== 2,3-Dihydroxybenzoic acid ==

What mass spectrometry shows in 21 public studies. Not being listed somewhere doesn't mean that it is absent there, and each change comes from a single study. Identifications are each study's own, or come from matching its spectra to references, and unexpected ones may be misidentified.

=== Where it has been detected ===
  cultured cells (Escherichia coli) [2 studies]
  feces (Homo sapiens) [2 studies]
  fruit and vegetable juice (Malus domestica with Brassica oleracea with Rubus fruticosus with Citrus aurantiifolia with Zingiber officinale) [2 studies]
  cultured cells (Salmonella enterica) [2 studies]
  saliva (Homo sapiens) [1 study]
  urine (Homo sapiens) [1 study]
  blood serum (Homo sapiens) [1 study]
  blood serum (Mus musculus) [1 study]
  cecal content (Sus scrofa) [1 study]

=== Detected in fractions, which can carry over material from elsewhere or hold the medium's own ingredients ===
  cultured cells, outer membrane vesicles (Escherichia coli) [1 study]
  seawater, dissolved metabolites (Gorgonia ventalina) [1 study]
  urine, extracellular vesicles (Homo sapiens) [1 study]
  cultured cells, culture medium (Micromonas pusilla) [1 study]
  seawater, dissolved metabolites (Plexaura homomalla) [1 study]
  seawater, dissolved metabolites (Porites astreoides) [1 study]
  seawater, dissolved metabolites (Pseudodiploria strigosa) [1 study]
  seawater, dissolved metabolites (Ramicrusta textilis) [1 study]
  seawater, dissolved metabolites (Siderastrea siderea) [1 study]
  cultured cells, culture medium (Synechococcus elongatus) [1 study]
  seawater, dissolved metabolites (microbial community) [1 study]
  hydrothermal vent fluid, dissolved organic matter (microbial community) [1 study]

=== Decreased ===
  podophyllotoxin (20 mg/kg/day) vs control, in serum of Sprague-Dawley rats: 2.5× (n=7)
  COVID-19 vs healthy, in men, in blood serum from adult men: 5.2× (n=10)